# cAMP

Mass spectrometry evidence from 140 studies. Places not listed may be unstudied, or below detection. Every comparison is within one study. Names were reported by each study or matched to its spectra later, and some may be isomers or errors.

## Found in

urine (Homo sapiens)  8 studies
liver (Mus musculus)  8 studies
blood serum (Homo sapiens)  6 studies
blood plasma (Homo sapiens)  6 studies
cultured cells (Escherichia coli)  4 studies
AGS cells (Homo sapiens)  2 studies
THP-1 cells (Homo sapiens)  2 studies
heart (Mus musculus)  2 studies
colon (Mus musculus)  2 studies
brain (Mus musculus)  2 studies
longissimus dorsi muscle (Ovis aries)  2 studies
cultured cells (Acidithiobacillus ferrooxidans)  1 study
salivary gland (Aedes aegypti)  1 study
cultured cells (Aeromonas veronii)  1 study
hindgut (Apis mellifera)  1 study
mycelium (Aspergillus fumigatus)  1 study
cultured cells (Bacillus siamensis)  1 study
cultured cells (Bacteria)  1 study
brain (Bombus terrestris)  1 study
feces (Bos taurus)  1 study
milk (Bos taurus)  1 study
L4/young adult (Caenorhabditis elegans)  1 study
cultured cells (Candida albicans)  1 study
ovary (Capra hircus)  1 study
plant-based burger (Cicer arietinum with Beta vulgaris with Daucus carota with Allium cepa with Allium sativum with Avena sativa with Manihot esculenta)  1 study
head (Drosophila melanogaster)  1 study
lung (Gallus gallus)  1 study
lung (Gallus gallus with Avian orthoavulavirus 1)  1 study
feces (Gallus gallus)  1 study
liver (Gallus gallus)  1 study
trophozoites (Giardia duodenalis)  1 study
trophozoites (Giardia duodenalis with Giardia lamblia virus)  1 study
HEK293 cells (Homo sapiens)  1 study
NCI-H28 cells (Homo sapiens)  1 study
colostrum (Homo sapiens)  1 study
HK-2 cells (Homo sapiens)  1 study
U2OS cells (Homo sapiens)  1 study
THLE-2 cells (Homo sapiens)  1 study
left atrial appendage (Homo sapiens)  1 study
cerebrospinal fluid (Homo sapiens)  1 study
CD14+ monocytes (Homo sapiens)  1 study
pluripotent stem cells (Homo sapiens)  1 study
definitive endoderm (Homo sapiens)  1 study
podocytes (Homo sapiens)  1 study
gastric cancer cell lines (Homo sapiens)  1 study
AGS cells (Homo sapiens with Helicobacter pylori)  1 study
AGS cells (Homo sapiens with Helicobacter pylori with Latilactobacillus sakei)  1 study
colon (Homo sapiens)  1 study
Ramos cells (Homo sapiens)  1 study
breast milk (Homo sapiens)  1 study
PC-3M cells (Homo sapiens)  1 study
ciPTEC cells (Homo sapiens)  1 study
patient-derived xenograft tumor (Homo sapiens with Mus musculus)  1 study
breast tumor (Homo sapiens)  1 study
embryonic stem cells (Homo sapiens)  1 study
SCC13 cells (Homo sapiens)  1 study
semen (Homo sapiens)  1 study
MCF-7 cells (Homo sapiens)  1 study
glioblastoma xenograft (Homo sapiens with Mus musculus)  1 study
ascending aorta (Homo sapiens)  1 study
OVCAR-8 cells (Homo sapiens)  1 study
786-O cells (Homo sapiens)  1 study
blood (Homo sapiens)  1 study
red blood cells (Homo sapiens)  1 study
Panc 10.05 cells (Homo sapiens)  1 study
HepG2 cells (Homo sapiens)  1 study
ISE6 cells (Ixodes scapularis with Anaplasma phagocytophilum)  1 study
ISE6 cells (Ixodes scapularis with Borrelia burgdorferi)  1 study
ISE6 cells (Ixodes scapularis with Rickettsia buchneri)  1 study
cultured cells (Klebsiella pneumoniae)  1 study
hippocampus (Mus musculus)  1 study
bone marrow-derived dendritic cells (Mus musculus)  1 study
feces (Mus musculus)  1 study
placenta (Mus musculus)  1 study
heart left ventricle (Mus musculus)  1 study
cecal contents (Mus musculus)  1 study
medial prefrontal cortex (Mus musculus)  1 study
gastrocnemius muscle (Mus musculus)  1 study
intestine (Mus musculus)  1 study
lung (Mus musculus)  1 study
liver tumor (Mus musculus)  1 study
blood plasma (Mus musculus)  1 study
J2 macrophages (Mus musculus)  1 study
J2 macrophages (Mus musculus with Cowpox virus)  1 study
heart ventricle (Mus musculus)  1 study
skeletal muscle (Mus musculus)  1 study
visceral white adipose tissue (Mus musculus)  1 study
CD8-positive T cells (Mus musculus)  1 study
urine (Mus musculus)  1 study
prostate (Mus musculus)  1 study
cerebral cortex (Mus musculus)  1 study
quadriceps muscle (Mus musculus)  1 study
striatum (Mus musculus)  1 study
bone marrow-derived macrophages (Mus musculus)  1 study
cultured cells (Mycobacterium tuberculosis)  1 study
liver (Oncorhynchus mykiss)  1 study
longissimus dorsi muscle (Oryctolagus cuniculus)  1 study
cultured cells (Pseudomonas protegens)  1 study
cultured cells (Pseudomonas umsongensis)  1 study
kidney (Rattus norvegicus)  1 study
myocardium (Rattus norvegicus)  1 study
urine (Rattus norvegicus)  1 study
cultured cells (Roseovarius nubinhibens)  1 study
cultured cells (Saccharomyces cerevisiae)  1 study
cultured cells (Salmonella enterica)  1 study
cultured cells (Schizosaccharomyces pombe)  1 study
cultured cells (Staphylococcus aureus)  1 study
cultured cells (Streptomyces virginiae)  1 study
heart (Sus scrofa)  1 study
IPEC-J2 cells (Sus scrofa)  1 study
IPEC-J2 cells (Sus scrofa with Porcine epidemic diarrhea virus)  1 study
IPEC-J2 cells (Sus scrofa with Rotavirus A)  1 study
IPEC-J2 cells (Sus scrofa with Rotavirus A with Porcine epidemic diarrhea virus)  1 study
feces (Taeniopygia guttata)  1 study
compost (microbial community)  1 study

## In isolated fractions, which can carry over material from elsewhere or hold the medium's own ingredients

cultured cells, culture medium (Escherichia coli)  2 studies
cultured cells, extracellular vesicles (Alicyclobacillus acidoterrestris)  1 study
cultured cells, culture medium (Bacillus subtilis)  1 study
duodenum, mucus (Camelus bactrianus)  1 study
jejunum, mucus (Camelus bactrianus)  1 study
ileum, mucus (Camelus bactrianus)  1 study
cultured cells, culture medium (Gordonia sp. HAEJ-1)  1 study
cultured cells, culture medium (Klebsiella aerogenes)  1 study
cultured cells, culture medium (Leucobacter sp. HA-1 with Gordonia sp. HAEJ-1)  1 study
cultured cells, culture medium (Morganella morganii)  1 study
cultured cells, culture medium (Pseudomonas protegens)  1 study
cultured cells, culture medium (Staphylococcus aureus)  1 study
cultured cells, culture medium (Staphylococcus epidermidis)  1 study
cultured cells, culture medium (Staphylococcus saprophyticus)  1 study
cultured cells, culture medium (Streptomyces sp. HU2014)  1 study
biological soil crust, soil water (microbial community)  1 study

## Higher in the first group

splenic CD8+ T cells from 8-week-old C57BL/6J mice, cultured in vitro | 48 h activation vs naive (0 h) | 5.4-fold (n=3)
colon tissue of male C57BL/6 mice | DSS-induced colitis vs healthy control | 2-fold (n=6)
Mycobacterium tuberculosis mc2 6206 (avirulent H37Rv ΔpanCD ΔleuCD) cells grown in 7H9 medium | isoniazid-resistant katG mutant vs drug-susceptible parent | 2.2-fold (n=6)
culture supernatant of 1/10 LB medium supplemented with Gordonia sp. HAEJ-1 cell-lysate supernatant | Leucobacter sp. HA-1 grown vs uninoculated, in medium with Gordonia sp. HAEJ-1 lysate | 1.5-fold (n=3)
Escherichia coli K-12 cells grown in shake flasks | fumarate vs glucose as carbon source | 3.8-fold (n=3)
Escherichia coli K-12 cells grown in shake flasks | succinate vs glucose as carbon source | 2.9-fold (n=3)
Escherichia coli K-12 cells grown in shake flasks | 42 °C vs 37 °C, both on glucose | 5.1-fold (n=3)
Escherichia coli K-12 cells grown in shake flasks | stationary phase (1 d) vs exponential phase, on glucose | 11-fold (n=3)
Escherichia coli K-12 cells grown in shake flasks | stationary phase (3 d) vs exponential phase, on glucose | 18-fold (n=3)
intestine of C57BL/6 mice | LPS-induced sepsis vs untreated | 24-fold (n=7)
skin biopsies from the lower leg of older human adults | chronic venous ulcer edge vs unwounded skin | 2-fold (n=9)
urine of female C57BL/6 mice | TCDD 10 µg/kg vs sesame oil vehicle (every 4 days, day 26) | 2.9-fold (n=5)
urine of female C57BL/6 mice | TCDD 30 µg/kg vs sesame oil vehicle (every 4 days, day 26) | 3.7-fold (n=4)

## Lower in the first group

brain tissue (cortex, hippocampus and thalamus) of male C57BL/6J mice | stroke ipsilateral vs sham, 1 day | 1.8-fold (n=6)
colonies of Bacillus siamensis BT-9-1 grown on YM agar | saline-alkali stress (pH 8.5, 0.5% NaCl) vs normal medium | 4.5-fold (n=3)
exosomes (extracellular vesicles) isolated from cultures of Alicyclobacillus acidoterrestris DSM 3922 | acid stress at pH 2.5 vs control at pH 4.0 | 6.1-fold (n=4)
cells of the clinical Escherichia coli isolate MS14387 | pooled human serum vs RPMI medium (2 h) | 3-fold (n=6)
Candida albicans SC5314-derived cells grown in YNB + 2% glucose for 12 h | ATP16 deletion vs ATP16-complemented strain | 1.8-fold (n=6)
BHI culture supernatant of Parabacteroides distasonis NSP007 | live P. distasonis culture vs heat-killed inoculum (24 h in BHI) | 45-fold (n=3)
human Ramos Burkitt lymphoma cells | BCR knockout vs wild type, both with oligomycin (1 µM overnight) | 1.6-fold (n=4)
Giardia duodenalis trophozoites | Giardiavirus-infected vs GLV-free WB trophozoites | 2.2-fold (n=3)

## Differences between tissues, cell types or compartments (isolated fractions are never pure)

Camelus bactrianus mucus | ileal vs duodenal Peyer's patches | 77-fold lower (n=6)
Rattus norvegicus | striatum vs cortex, saline controls | 2.2-fold lower (n=5)